**Isomaltose**

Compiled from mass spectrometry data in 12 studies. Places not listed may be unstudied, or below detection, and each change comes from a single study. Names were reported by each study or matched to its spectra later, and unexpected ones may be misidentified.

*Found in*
  head (Drosophila melanogaster)  2 studies
  seedling (Arabidopsis thaliana)  1 study
  whole body (Drosophila melanogaster)  1 study
  blood plasma (Equus caballus)  1 study
  cecal contents (Gallus gallus)  1 study
  feces (Homo sapiens)  1 study
  urine (Homo sapiens)  1 study
  blood serum (Homo sapiens)  1 study
  feces (Mus musculus)  1 study
  grain (Oryza sativa)  1 study
  hepatopancreas (Penaeus vannamei)  1 study
  grassland soil (microbial community)  1 study

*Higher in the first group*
  whole 11-day-old Arabidopsis thaliana seedlings grown on agar plates; ahp2,3,5 triple mutant vs wild type, without NaCl: 8.1-fold (n=3)
  whole 11-day-old Arabidopsis thaliana seedlings grown on agar plates; arr1,10,12 triple mutant vs wild type, without NaCl: 13-fold (n=3)
  whole 11-day-old Arabidopsis thaliana seedlings grown on agar plates; ahp2,3,5 triple mutant vs wild type, both 200 mM NaCl for 24 h: 15-fold (n=3)
  whole 11-day-old Arabidopsis thaliana seedlings grown on agar plates; arr1,10,12 triple mutant vs wild type, both 200 mM NaCl for 24 h: 26-fold (n=3)
  bodies (thorax and abdomen) of adult male Drosophila melanogaster (w1118CS); refed with glucose (1 h) vs fasted, on control diet: 1.6-fold (n=5)

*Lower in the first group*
  topsoil (0–10 cm) from field plots of a grassland plant-exclusion experiment; bare (plant exclusion) vs vegetated grassland: 1.5-fold (n=7)
  bodies (thorax and abdomen) of adult male Drosophila melanogaster (w1118CS); high sugar diet (7 days) vs control diet, both refed with glucose: 1.6-fold (n=5)